# Hemolymph plasma metabolites of Pacific white shrimp (Litopenaeus vannamei) after Vibrio parahaemolyticus challenge versus saline, in control-dsRNA animals

Pacific white shrimp were injected with a control double-stranded RNA targeting GFP, which does not silence any shrimp gene. They were then injected with the shrimp pathogen Vibrio parahaemolyticus or with sterile saline. Cell-free hemolymph plasma was collected 24 h later and profiled by untargeted reverse-phase LC-MS in negative ion mode. Each sample was plasma pooled from several shrimp.

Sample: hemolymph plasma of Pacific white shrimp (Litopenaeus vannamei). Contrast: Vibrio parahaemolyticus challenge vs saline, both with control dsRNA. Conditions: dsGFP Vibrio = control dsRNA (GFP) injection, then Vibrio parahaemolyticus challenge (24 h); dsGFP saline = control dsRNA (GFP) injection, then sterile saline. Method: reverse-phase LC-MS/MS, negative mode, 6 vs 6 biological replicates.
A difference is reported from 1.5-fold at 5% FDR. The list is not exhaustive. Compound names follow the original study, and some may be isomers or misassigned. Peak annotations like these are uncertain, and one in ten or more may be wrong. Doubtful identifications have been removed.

Of 13 compounds tested, 1 was higher and 2 lower in “dsGFP Vibrio” than in “dsGFP saline”.

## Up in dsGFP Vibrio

| name | fold change | consistent replicates |
| --- | --- | --- |
| Uric acid | 3-fold | 6/6 |

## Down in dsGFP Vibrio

| name | fold change | consistent replicates |
| --- | --- | --- |
| LPC 16:0 | 1.9-fold | 6/6 |
| Glutamine | 1.8-fold | 6/6 |

Uric acid, a product of purine breakdown, was higher in infected shrimp, while glutamine and the lysophospholipid LPC 16:0 were lower. Only a small set of annotated compounds was measured in this ion mode, so the comparison covers a narrow slice of plasma metabolism.